**PI 34:0**

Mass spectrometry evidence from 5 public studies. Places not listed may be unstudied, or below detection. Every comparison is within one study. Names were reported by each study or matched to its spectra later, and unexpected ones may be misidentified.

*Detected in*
• CHO-K1 cells (Cricetulus griseus): 1 study
• CHO DG44 cells (Cricetulus griseus): 1 study
• CHO-DXB11 cells (Cricetulus griseus): 1 study
• blood plasma (Gadus morhua): 1 study
• blood plasma (Homo sapiens): 1 study
• breast milk (Homo sapiens): 1 study
• OVCAR-8 cells (Homo sapiens): 1 study